## Plasma metabolites of healthy adult donors measured by positive-mode HILIC LC-MS

Blood plasma from healthy adult donors was extracted with methanol and acetonitrile and profiled by untargeted hydrophilic interaction chromatography with Orbitrap mass spectrometry in positive ion mode. These donors were the healthy reference group in a study of plasma markers for hepatocellular carcinoma.

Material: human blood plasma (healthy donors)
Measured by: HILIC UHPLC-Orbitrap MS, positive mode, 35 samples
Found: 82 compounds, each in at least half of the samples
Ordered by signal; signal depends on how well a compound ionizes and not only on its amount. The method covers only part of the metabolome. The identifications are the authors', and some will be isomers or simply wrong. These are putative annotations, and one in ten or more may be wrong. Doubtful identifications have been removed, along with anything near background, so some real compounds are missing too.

rank	name	found in
1	Carnitine	35/35
2	PC 18:1_18:1	35/35
3	LPC 18:1	35/35
4	SM 18:1;O2/18:1	35/35
5	Arginine	35/35
6	Valine	35/35
7	LPC 20:4	35/35
8	Creatine	35/35
9	CAR 2:0	35/35
10	Leucine	35/35
11	Choline	35/35
12	SM 18:1;O2/14:0	35/35
13	Creatinine	35/35
14	Tryptophan	35/35
15	SM 18:1;O2/22:0	35/35
16	CAR 10:0	35/35
17	CAR 18:1	35/35
18	SM 18:1;O2/20:0	35/35
19	LPC 22:6	35/35
20	CAR 18:2	35/35
21	LPC 16:1	35/35
22	CAR 8:0	35/35
23	LPC 17:0	35/35
24	Lysine	35/35
25	CAR 16:0	35/35
26	Ornithine	35/35
27	PC 18:0_22:5	35/35
28	CAR 14:1	35/35
29	LPC 14:0	35/35
30	CAR 4:0	35/35
31	Histidine	35/35
32	Deoxycarnitine	35/35
33	Cholesterol	35/35
34	Homoarginine	35/35
35	2-Methylbutyrylcarnitine	35/35
36	LPE 18:2	35/35
37	PC 14:0_16:0	35/35
38	CAR 6:0	35/35
39	LPC 15:0	35/35
40	ADMA	35/35
41	CAR 12:0	35/35
42	Pipecolic acid	35/35
43	LPE 16:0	35/35
44	LPE 20:4	35/35
45	CAR 16:1	35/35
46	1-Methylhistidine	35/35
47	1-Methyladenosine	35/35
48	Biliverdin	35/35
49	2-Piperidone	35/35
50	Ergothioneine	35/35
51	Phenylacetylglutamine	35/35
52	CAR 14:0	35/35
53	N-Acetylglutamine	35/35
54	CAR 3:0	35/35
55	PE 16:0_22:6	33/35
56	N1-Methyl-2-pyridone-5-carboxamide	35/35
57	Kynurenine	35/35
58	N-Acetylvaline	29/35
59	Trigonelline	35/35
60	3-Hydroxyisovalerylcarnitine	35/35
61	Trimethylamine N-oxide	35/35
62	Glycodeoxycholic acid	35/35
63	S1P	35/35
64	Kynurenic acid	35/35
65	Stachydrine	35/35
66	Serine	35/35
67	Nicotinamide	35/35
68	Pi-Methylimidazoleacetic acid	35/35
69	Pro-Hyp	34/35
70	Gly-Leu	35/35
71	Sphinganine	35/35
72	SDMA	35/35
73	Dihydrouridine	35/35
74	Glycine	34/35
75	gamma-Glu-Phe	35/35
76	Glycocholic acid	35/35
77	Fructoselysine	35/35
78	1-Methylguanosine	27/35
79	9-HODE	27/35
80	Cotinine	19/35
81	Cholic acid	33/35
82	Butyrylglycine	21/35

Carnitine and acetylcarnitine (CAR 2:0), lysophosphatidylcholines, sphingomyelins and amino acids such as arginine, valine and leucine give strong signals, which is typical of positive-mode plasma profiles. A series of acylcarnitines from short to long chains is detected. Cotinine, a nicotine metabolite, points to tobacco exposure in some donors.